Urinary steroid profile of women with systemic lupus erythematosus compared with healthy women

Fasting morning urine was collected from women aged 26 to 55 with systemic lupus erythematosus (SLE) who were receiving treatment for the disease, and from age-matched healthy women. Steroid conjugates were cleaved enzymatically with glucuronidase/arylsulfatase. The freed steroids were then measured by gas chromatography–mass spectrometry as trimethylsilyl derivatives. The table covers a selection of androgens, estrogens, progestins, a corticoid precursor and a sterol that the authors highlighted from a wider panel.

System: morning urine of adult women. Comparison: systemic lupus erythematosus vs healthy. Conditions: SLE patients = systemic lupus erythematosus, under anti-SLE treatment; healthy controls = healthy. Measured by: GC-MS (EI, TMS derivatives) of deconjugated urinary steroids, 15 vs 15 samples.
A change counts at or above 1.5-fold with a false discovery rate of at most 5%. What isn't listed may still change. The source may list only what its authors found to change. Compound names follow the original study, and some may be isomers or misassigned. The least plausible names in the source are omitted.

Of 17 compounds compared, 4 were higher and 9 lower in “SLE patients” than in “healthy controls”.

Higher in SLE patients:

| compound | fold | replicates agreeing |
| --- | --- | --- |
| 17-Epiestriol | 6.4x | 11/15 |
| Lanosterol | 1.7x | 12/15 |
| 17alpha-Estradiol | 1.7x | 14/15 |
| Estriol | 1.6x | 12/12 |

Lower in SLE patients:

| molecule | fold | replicates agreeing |
| --- | --- | --- |
| Dehydroepiandrosterone | 19x | 14/15 |
| 16alpha-Hydroxydehydroepiandrosterone | 13x | 14/15 |
| Epidihydrotestosterone | 7.8x | 8/9 |
| Epiandrosterone | 5.5x | 7/8 |
| 11beta-Hydroxyprogesterone | 5.4x | 11/14 |
| Cortexolone | 4.9x | 11/12 |
| Androsterone | 4.2x | 14/15 |
| 5alpha-Pregnane-3,20-dione | 3.2x | 12/15 |
| Etiocholanolone | 3.2x | 14/15 |

The drop is sharpest in the adrenal androgen DHEA and its 16α-hydroxylated form, with androgen metabolites such as epiandrosterone, androsterone and etiocholanolone also lower. Estriol, 17-epiestriol and 17α-estradiol are higher in patients. Patients were on therapy, which in SLE commonly includes glucocorticoids that suppress adrenal androgen output, and menstrual phase and menopausal status were not reported, so treatment and hormonal status may contribute alongside the disease itself.